== Kava (Piper methysticum) stem peel versus peeled stem: LC-MS positive-mode secondary metabolites ==

Dried stems of mature noble kava plants of the cultivar Loa Leka, grown in Fiji, were separated into the outer peel and the inner stem that remains after peeling. Ethanol extracts were profiled by reverse-phase UPLC-QTOF mass spectrometry in positive ion mode. Kavalactones are the styryl-pyrone compounds thought to give kava its sedative and anxiolytic effects. Flavokawains are related chalcones.

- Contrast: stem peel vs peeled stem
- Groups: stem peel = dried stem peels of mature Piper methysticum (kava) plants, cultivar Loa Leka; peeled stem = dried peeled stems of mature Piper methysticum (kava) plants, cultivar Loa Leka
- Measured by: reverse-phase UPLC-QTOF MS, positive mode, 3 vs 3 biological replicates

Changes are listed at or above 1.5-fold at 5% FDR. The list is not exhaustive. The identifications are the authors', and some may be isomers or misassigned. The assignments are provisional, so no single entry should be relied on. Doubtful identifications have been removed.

Of 15 compounds compared, 5 were higher and 2 lower in “stem peel” than in “peeled stem”.

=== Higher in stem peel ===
- 11-Methoxyyangonin	3.9x
- 10-Methoxyyangonin	2.9x
- Kavain	2.8x
- 3alpha,4alpha-Epoxy-5beta-pipermethystine	2.4x
- Cinnamic acid	2.1x

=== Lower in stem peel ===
- p-Hydroxykavain	8.1x
- Flavokawain B	3.1x

The peel carries more kavain and the two methoxylated yangonin derivatives. p-Hydroxykavain and flavokawain B are higher in the inner stem. Compounds were annotated from accurate mass alone, so the names are putative.